**dTDP**

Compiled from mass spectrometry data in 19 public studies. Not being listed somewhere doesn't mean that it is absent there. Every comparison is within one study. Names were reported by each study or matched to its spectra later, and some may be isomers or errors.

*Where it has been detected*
- cultured cells (Escherichia coli); 4 studies
- cultured cells (Staphylococcus aureus); 2 studies
- U2OS cells (Homo sapiens); 1 study
- SCC13 cells (Homo sapiens); 1 study
- MCF-7 cells (Homo sapiens); 1 study
- MDA-MB-231 cells (Homo sapiens); 1 study
- small cell lung cancer cells (Homo sapiens); 1 study
- ascending aorta (Homo sapiens); 1 study
- THP-1 cells (Homo sapiens); 1 study
- cultured cells (Komagataella phaffii); 1 study
- embryonic fibroblasts (Mus musculus); 1 study
- cultured cells (Pseudomonas aeruginosa); 1 study
- cultured cells (Salmonella enterica); 1 study
- biofilm (Staphylococcus aureus); 1 study
- cultured cells (Streptococcus pneumoniae); 1 study

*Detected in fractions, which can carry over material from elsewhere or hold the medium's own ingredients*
- cultured cells, outer membrane vesicles (Escherichia coli); 1 study
- cultured cells, outer membrane vesicles (Lactococcus lactis); 1 study

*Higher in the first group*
- spxB mutant vs wild type, in Streptococcus pneumoniae D39 cells grown in chemically defined medium: 2.5x (n=6)
- galactose vs glucose as carbon source, in Escherichia coli K-12 cells grown in shake flasks: 1.9x (n=3)

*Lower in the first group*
- HD871-1 (36 h) vs DMSO vehicle, in axenic amastigotes of Leishmania mexicana: 2.7x (n=4)
- manganese stress vs untreated, in Streptococcus pneumoniae D39 cells grown in chemically defined medium: 7.6x (n=6)
- zinc stress vs untreated, in Streptococcus pneumoniae D39 cells grown in chemically defined medium: 2x (n=6)
- fructose vs glucose as carbon source, in Escherichia coli K-12 cells grown in shake flasks: 1.7x (n=3)
- pyruvate vs glucose as carbon source, in Escherichia coli K-12 cells grown in shake flasks: 1.7x (n=3)
- stationary phase (1 d) vs exponential phase, on glucose, in Escherichia coli K-12 cells grown in shake flasks: 3.5x (n=3)
- stationary phase (3 d) vs exponential phase, on glucose, in Escherichia coli K-12 cells grown in shake flasks: 2.5x (n=3)
- NCM3722 vs BW25113, both on glucose, in Escherichia coli K-12 cells grown in shake flasks: 74x (n=3)
- Pkm2 knockout (4-hydroxytamoxifen-induced Cre-ER) vs wild type, in immortalized mouse embryonic fibroblasts (Pkm2 floxed, Cre-ER): 2.5x (n=4)